== SHexCer 18:1;O2/22:0;O ==

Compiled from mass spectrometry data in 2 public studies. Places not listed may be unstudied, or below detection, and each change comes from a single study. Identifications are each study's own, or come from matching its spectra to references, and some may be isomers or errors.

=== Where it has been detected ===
  kidney (Mus musculus) — 1 study
  hippocampus (Mus musculus) — 1 study

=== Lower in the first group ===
  ischemia-reperfusion injury (45 days) vs uninjured, aged mice [kidneys of male C57BL/6J mice]: 3-fold (n=3)
  aged (12 months) vs young (8 weeks), both after ischemia-reperfusion injury [kidneys of male C57BL/6J mice]: 2.4-fold (n=3)